Metabolites in rat liver grafts about four months after transplantation (negative-ion LC-MS)

Male Lewis rats received orthotopic liver transplants from donors that had been fed either a methionine-choline deficient diet, which causes fatty liver, or a matched sufficient control diet. Recipients ate a standard diet, and the grafts of long-term survivors were sampled about four months after surgery. Grafts from both donor diets are combined here and profiled by reversed-phase UHPLC-MS/MS in negative ion mode.

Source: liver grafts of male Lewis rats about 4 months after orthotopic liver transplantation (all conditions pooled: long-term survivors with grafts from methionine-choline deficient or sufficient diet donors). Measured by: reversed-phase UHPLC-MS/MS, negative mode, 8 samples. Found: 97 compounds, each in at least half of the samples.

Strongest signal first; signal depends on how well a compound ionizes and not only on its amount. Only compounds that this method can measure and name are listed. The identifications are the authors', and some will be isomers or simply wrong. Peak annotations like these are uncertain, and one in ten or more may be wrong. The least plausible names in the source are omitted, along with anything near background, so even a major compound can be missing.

1. Arachidonic acid
2. Stearic acid
3. Taurine
4. Docosahexaenoic acid
5. Leucine
6. Glutathione
7. Malic acid
8. Glutamine
9. N-Acetylneuraminic acid
10. Glycerol 3-phosphate
11. EPA
12. Glucose 6-phosphate
13. Fructose
14. Docosapentaenoic acid
15. UDP-galactose
16. Dihomo-gamma-linolenic acid
17. UDP-N-acetylglucosamine
18. Adrenic acid
19. Lactic acid
20. Xanthine
21. LPI 20:4
22. Gluconic acid
23. Taurochenodeoxycholic acid
24. Pentadecanoic acid
25. Ribulose 5-phosphate
26. FA 20:2
27. 3-Hydroxy-3-methylglutaric acid
28. 2-Oxoglutaric acid
29. UMP
30. 3-Hydroxybutyric acid
31. Uridine
32. AMP
33. ADP
34. Lysine
35. Uric acid
36. Aminobutyric acid
37. PE 16:0_20:4
38. IMP
39. PE 18:0_20:4
40. PE 16:0_22:6
41. LPI 18:2
42. Threonine
43. 3-Phosphoglyceric acid
44. Caprylic acid
45. FAD
46. Pyrophosphate
47. GMP
48. ADP-ribose
49. PE 16:0_18:2
50. Ascorbic acid
51. PE 18:1_20:4
52. Cholesterol sulfate
53. Tyrosine
54. UDP
55. LPC 20:4
56. S-Adenosylhomocysteine
57. Hypotaurine
58. Caproic acid
59. LPC 15:0
60. Cholic acid
61. Glucuronic acid
62. NAD+
63. Deoxycholic acid
64. GDP
65. ATP
66. NADP+
67. Arachidic acid
68. PE 18:0_18:2
69. PE 18:0_22:6
70. PE 16:0_18:1
71. Allantoin
72. Capric acid
73. UDP-glucuronic acid
74. PE 18:1_18:2
75. CMP
76. Hydroxyproline
77. PC 16:0_16:0
78. Methionine
79. FA 24:1
80. 5'-Methylthioadenosine
81. Phenylacetylglycine
82. FMN
83. GTP
84. Guanosine
85. UTP
86. Deoxycytidine
87. LPE 18:1
88. PE 18:1_22:6
89. 4-Hydroxyphenyllactic acid
90. 4-Pyridoxic acid
91. 1-Methyladenosine
92. Pyridoxal 5'-phosphate
93. Cer 18:1;O2/16:0
94. Anserine
95. PE 18:0_22:5
96. Bilirubin
97. Thiamine pyrophosphate

Arachidonic and stearic acids, taurine, docosahexaenoic acid, leucine and glutathione lead the list. Sugar nucleotides such as UDP-galactose and UDP-N-acetylglucosamine, and glycolytic and pentose phosphate intermediates, are also well detected.